9,10-Dihydroxystearic acid

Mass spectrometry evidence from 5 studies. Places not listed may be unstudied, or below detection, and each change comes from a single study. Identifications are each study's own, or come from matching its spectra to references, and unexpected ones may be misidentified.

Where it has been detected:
- rectal contents (Bos taurus) | 1 study
- whole plant (Cremastra appendiculata) | 1 study
- colostrum (Homo sapiens) | 1 study
- feces (Homo sapiens) | 1 study
- feces (Sus scrofa) | 1 study